Lipids of mature Arabidopsis thaliana Col-0 seeds, negative-ion lipidomics

Dry mature seeds of wild-type Arabidopsis thaliana (Col-0) were ground and extracted with chloroform and methanol. The non-polar phase was analysed by reverse-phase liquid chromatography and mass spectrometry in negative ionization mode. These plants serve as the reference for mutants in the unfolded protein response, the ER-to-nucleus stress pathway that acts through the IRE1 kinases and the transcription factor bZIP60.

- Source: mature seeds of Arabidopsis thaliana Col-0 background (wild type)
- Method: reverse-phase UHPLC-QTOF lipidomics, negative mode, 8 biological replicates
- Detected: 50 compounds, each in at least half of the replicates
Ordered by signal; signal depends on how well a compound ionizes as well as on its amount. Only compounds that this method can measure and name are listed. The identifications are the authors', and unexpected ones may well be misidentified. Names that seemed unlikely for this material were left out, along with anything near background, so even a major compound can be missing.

1. Docosyl p-coumarate
2. PC 18:2_18:2
3. Docosyl caffeate
4. PC 18:2_18:3
5. Icosyl caffeate
6. PC 18:1_18:2
7. Icosyl coumarate
8. Octadecyl coumarate
9. PC 16:0_18:2
10. Hydroxydocosyl caffeate
11. PC 16:1_18:2
12. Quercitrin
13. Tricosyl caffeate
14. Hydroxydocosyl coumarate
15. LPC 18:2
16. PC 18:1_18:1
17. PC 18:3_18:3
18. PG 16:0_18:2
19. PC 18:2_20:1
20. MGDG 16:3_18:3
21. DGDG 18:3_18:3
22. Octadecyl caffeate
23. PC 18:2_20:2
24. PC 16:0_18:1
25. PC 16:1_18:3
26. Tetracosyl p-coumarate
27. Cer 18:1;O3/24:0;O
28. HexCer 18:1;O3/24:1;O
29. LPC 18:1
30. GlcCer 18:0;O3/16:1
31. DGDG 16:3_18:3
32. Hydroxypalmitic acid
33. DGDG 18:2_18:3
34. LPC 18:3
35. Hydroxytetracosyl coumarate
36. GlcCer 18:1;O3/16:0;O
37. LPC 16:0
38. Cer 18:1;O3/24:0
39. DGDG 18:2_18:2
40. Tricosyl p-coumarate
41. PC 18:3_20:2
42. Heneicosyl p-coumarate
43. Cer 18:1;O3/22:0;O
44. MGDG 16:2_18:3
45. MGDG 18:2_18:2
46. MGDG 18:3_18:3
47. PC 16:0_16:1
48. Cer 18:1;O3/24:1;O
49. LPC 20:1
50. PC 18:1_20:1

Long-chain alkyl esters of p-coumaric and caffeic acid, such as docosyl p-coumarate and docosyl caffeate, lead the list. These are known components of the suberin-associated waxes of the Arabidopsis seed coat. Phosphatidylcholines rich in linoleic acid (18:2) follow, alongside the seed-coat flavonoid quercitrin. Ionization efficiency differs between lipid classes, so ranks compare best within a class.